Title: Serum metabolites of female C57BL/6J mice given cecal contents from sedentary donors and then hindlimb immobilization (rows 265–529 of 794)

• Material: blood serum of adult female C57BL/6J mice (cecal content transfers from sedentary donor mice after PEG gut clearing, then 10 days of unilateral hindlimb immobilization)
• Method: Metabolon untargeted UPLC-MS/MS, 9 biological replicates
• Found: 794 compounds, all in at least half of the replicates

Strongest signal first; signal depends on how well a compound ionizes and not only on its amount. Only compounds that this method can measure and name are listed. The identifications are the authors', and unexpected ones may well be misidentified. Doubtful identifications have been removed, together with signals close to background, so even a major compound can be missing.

rank,molecule
265,Cholesterol sulfate
266,gamma-Glu-Met
267,CAR 5:0
268,Tauromuricholic acid
269,N-Acetylleucine
270,SM 18:1;O2/18:1 or SM 18:2;O2/18:0
271,CAR 18:0
272,N-Acetylaspartic acid
273,4-Guanidinobutanoic acid
274,LPC O-16:0
275,PE 18:1_18:2 (tentative)
276,CAR 14:0
277,Deoxycytidine
278,gamma-Glu-Val
279,Deoxyuridine
280,Phosphoethanolamine
281,7-Ketodeoxycholic acid
282,Ascorbic acid
283,N6-Carboxymethyllysine
284,FA 19:1
285,N-Acetylhistidine
286,Galactonic acid
287,FA 22:1
288,SM 18:1;O2/14:0 or SM 16:1;O2/16:0 (tentative)
289,4-Hydroxyphenyllactic acid
290,Isocitric acid
291,LPC 14:0
292,N-Acetylalanine
293,2-Oxoarginine (tentative)
294,N-Acetylphenylalanine
295,Ribose 1-phosphate
296,Fumaric acid
297,gamma-Glu-Phe
298,2-Aminophenol sulfate
299,CAR 14:1 (tentative)
300,CAR 16:1 (tentative)
301,N-Methylproline
302,N1-Methyl-2-pyridone-5-carboxamide
303,3-Hydroxyisovalerylcarnitine
304,2-Hydroxypalmitic acid
305,Orotic acid
306,FA 24:6
307,Cinnamoylglycine
308,gamma-Glu-Ser
309,PI 18:1_20:4 (tentative)
310,Malonic acid
311,Azelaic acid
312,Histamine
313,Caprylic acid
314,Glycerophosphoglycerol
315,1-Methyl-4-imidazoleacetic acid
316,CAR 20:4
317,SM 39:1;O2 (tentative)
318,N-Acetyltryptophan
319,FA 16:3
320,HexCer 18:1;O2/18:0
321,Arabonic acid or Xylonic acid
322,Ethylmalonic acid
323,Corticosterone
324,PI 16:0_18:2
325,gamma-Glu-Tyr
326,PE 18:1_22:6 (tentative)
327,"N,N,N-Trimethyl-alanylproline betaine"
328,Ursocholic acid
329,1-Ribosylimidazoleacetic acid (tentative)
330,2-Hydroxybutyric acid or 2-Hydroxyisobutyric acid
331,2-Hydroxy-3-methylbutyric acid
332,Guanidoacetic acid
333,Cystine
334,LPC 24:0
335,N-Acetylasparagine
336,Octadecenedioic acid
337,DG 18:2_18:3 (tentative)
338,2-Hydroxystearic acid
339,SM 40:3;O2 (tentative)
340,SM 35:1;O2
341,FA 11:1
342,PC 15:0_22:6 (tentative)
343,N-Acetylglutamic acid
344,Stearidonic acid
345,Glucuronic acid
346,N-Acetyltaurine
347,Formiminoglutamic acid
348,4-(Methylamino)butanoic acid
349,LPI 18:2 (tentative)
350,Ribose
351,4-Hydroxyphenylpyruvic acid
352,PC P-16:0/16:0 (tentative)
353,Retinol
354,SM 38:2;O2 (tentative)
355,SPB 16:1;O2 (tentative)
356,PI 18:0_20:3 (tentative)
357,Picolinic acid
358,Spermidine
359,Sarcosine
360,Sphingadienine
361,Nicotinamide N-oxide
362,"3,4-Dihydroxybutyric acid"
363,1-Methylnicotinamide
364,SM 18:1;O2/16:0;O (tentative)
365,2-Aminoheptanoic acid
366,2-Oxoadipic acid
367,Caproic acid
368,PC 14:0_20:4 (tentative)
369,N-Methylpipecolic acid
370,N-Acetylmethionine
371,LPC 22:4 (tentative)
372,2-Aminoadipic acid
373,Pro-Gly
374,2-(4-Hydroxyphenyl)propionic acid
375,S-Methylmethionine
376,Linoleamide
377,Homostachydrine (tentative)
378,gamma-Glu-Ile (tentative)
379,PC 15:0_16:0 (tentative)
380,Mannitol or Sorbitol
381,N1-Acetylspermidine or N8-Acetylspermidine
382,p-Cresol sulfate
383,3-Hydroxyhexanoic acid
384,N5-Acetylornithine
385,FA 10:1 (tentative)
386,3-(3-Hydroxyphenyl)propionic acid sulfate
387,LPC 22:0
388,gamma-Glu-His
389,13-HODE or 9-HODE
390,Indole-3-carboxaldehyde
391,CAR 12:1
392,7-Methylguanine
393,PC 14:0_16:0
394,PE 18:0_18:1
395,PC P-16:0/18:1 (tentative)
396,DG 34:3 (tentative)
397,Benzoic acid
398,N-Acetylglucosamine or N-Acetylgalactosamine
399,Equol glucuronide
400,Glutathione disulfide
401,LPC O-18:0 (tentative)
402,Cinnamic acid
403,Genistein sulfate (tentative)
404,3-Hydroxyoctanoic acid
405,SM 18:2;O2/23:1 (tentative)
406,S-Sulfocysteine
407,2-Hydroxyoleic acid
408,Dihydrouridine
409,Indole-3-acetic acid
410,PC 16:1_18:3 (tentative)
411,DG 18:1_18:1 (tentative)
412,4-Pyridoxic acid
413,Biliverdin
414,Tricarballylic acid
415,2-Oxoglutaramic acid (tentative)
416,FA 12:2 (tentative)
417,"cis-3,4-Methyleneheptanoylglycine"
418,4-Methylcatechol sulfate
419,16-Hydroxyhexadecanoic acid
420,N-Acetylarginine
421,gamma-Tocopherol or beta-Tocopherol
422,beta-Sitosterol
423,Cystathionine
424,CAR 10:1
425,LPC P-16:0 (tentative)
426,CAR 18:3 (tentative)
427,gamma-Glu-Trp
428,Salicylic acid
429,7alpha-Hydroxy-3-oxo-4-cholestenoic acid
430,LPC 20:5 (tentative)
431,5-Aminopentanoic acid
432,PE 16:0_18:1
433,gamma-Glu-Ala
434,Uracil
435,gamma-Glu-Glu
436,5-Hydroxylysine
437,Phenyllactic acid
438,2-Hydroxyglutaric acid
439,Ursodeoxycholic acid
440,PC O-16:0/18:0 (tentative)
441,2-Hydroxyadipic acid
442,LPI 16:0
443,Ribonic acid
444,2-O-Methylascorbic acid
445,Leu-Hyp (tentative)
446,Lyxonic acid
447,Guanidinoethyl sulfonate
448,Oxindolylalanine
449,2-Hydroxydecanoic acid
450,1-Methyladenosine
451,Phosphocreatine
452,Cer 18:0;O2/16:0
453,Imidazolepropionic acid
454,Hexanoylglycine
455,LPE 18:0 (tentative)
456,Isovalerylglycine
457,PE 18:0_20:3 (tentative)
458,1-Pyrroline-5-carboxylic acid
459,Butyrylglycine
460,Heptanoic acid
461,CAR 6:0
462,Methyl glucopyranoside
463,Suberic acid
464,CAR 12:0
465,Gluconic acid
466,8-Hydroxyoctanoic acid
467,Imidazolelactic acid
468,DG 18:0_20:4 (tentative)
469,CAR 20:1 (tentative)
470,Cytosine
471,3-Hydroxydecanoic acid
472,Glycerophosphoethanolamine
473,Imidazoleacetic acid
474,LPC 19:1 (tentative)
475,SM 37:1;O2 (tentative)
476,MG 18:3
477,Cholest-4-en-3-one
478,Butyric acid or Isobutyric acid
479,SM 18:2;O2/18:1 (tentative)
480,CAR 5:0;DC
481,Caffeic acid sulfate
482,Enterolactone sulfate
483,N-Acetylthreonine
484,2-Hydroxy-3-methylpentanoic acid
485,Taurodeoxycholic acid
486,5'-Methylthioadenosine
487,Mevalonolactone
488,Itaconic acid
489,Indoleacrylic acid
490,CAR 6:0;DC
491,Oxindole
492,PE P-18:0/18:1
493,Cer 38:1;O2 (tentative)
494,CAR 20:2 (tentative)
495,Glutaric acid
496,4-Hydroxyphenylacetic acid sulfate
497,4-Allylphenol sulfate
498,3-Methylhistidine
499,N-Glycolylneuraminic acid
500,Taurohyodeoxycholic acid
501,LPE 20:3 (tentative)
502,Sphingosine
503,Stearoyl ethanolamide
504,MG 16:1 (tentative)
505,Methyl indole-3-acetate
506,N-Formylanthranilic acid
507,2'-O-Methylcytidine
508,PE P-16:0/18:2 (tentative)
509,N-Formylmethionine
510,2-Keto-gulonic acid
511,PE 18:2_18:2 (tentative)
512,12-HEPE
513,N-Acetylaspartylglutamic acid
514,5-Methylthioribose (tentative)
515,PE 18:2_20:4 (tentative)
516,2-Pyrrolidinone
517,DG 16:1_18:2 (tentative)
518,N-Acetyltyrosine
519,3-Hydroxydodecanoic acid
520,2-Hydroxyoctanoic acid
521,CAR 18:1;OH
522,N-Acetylisoleucine
523,Thiamine
524,"cis-3,4-Methyleneheptanoylcarnitine"
525,3-Hydroxyadipic acid
526,1-Methyl-5-imidazolelactic acid
527,Methylsuccinic acid
528,Phenylpyruvic acid
529,Thiamine monophosphate